== Early lipid changes in mouse CD8+ T cells 12 h after anti-CD3/anti-CD28 activation (positive-mode lipidomics) ==

Freshly isolated mouse splenic CD8+ T cells were stimulated in culture with plate-bound anti-CD3, soluble anti-CD28 and interleukin-2. After 12 h, equal cell numbers were extracted and their lipids compared with unstimulated cells by reversed-phase LC-MS in positive ion mode. This captures the first stage of activation, before the cells start dividing.

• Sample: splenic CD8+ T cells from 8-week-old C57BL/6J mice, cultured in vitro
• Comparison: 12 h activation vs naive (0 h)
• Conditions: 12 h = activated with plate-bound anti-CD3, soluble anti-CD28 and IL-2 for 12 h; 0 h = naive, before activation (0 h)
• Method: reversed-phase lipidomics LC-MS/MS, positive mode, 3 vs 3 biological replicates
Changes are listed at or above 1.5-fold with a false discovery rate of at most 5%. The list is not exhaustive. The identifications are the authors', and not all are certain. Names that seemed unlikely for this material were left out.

Of 73 compounds compared, 13 were higher and none lower in “12 h” than in “0 h”.

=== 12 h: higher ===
molecule	fold change	same direction in
SM 32:1	3.4×	3/3
PE 16:0_16:1	3.1×	3/3
PC 32:1	2.9×	3/3
SM 34:2	2.8×	3/3
PC 36:5	2.4×	3/3
PC 34:3	2.1×	3/3
PC 32:2	2.1×	3/3
PC 30:0	2.1×	3/3
Cer 34:0;O2	2.1×	3/3
PE 18:1_22:6	1.7×	3/3
PE 16:0_18:1	1.6×	3/3
PE O-16:1_22:5	1.6×	3/3
PE 18:0_20:3	1.6×	3/3

The clearest changes at this early point are increases, mostly in shorter or less unsaturated species such as SM 32:1, PE 16:0_16:1, PC 32:1 and SM 34:2, with a dihydroceramide-type Cer 34:0;O2 also rising.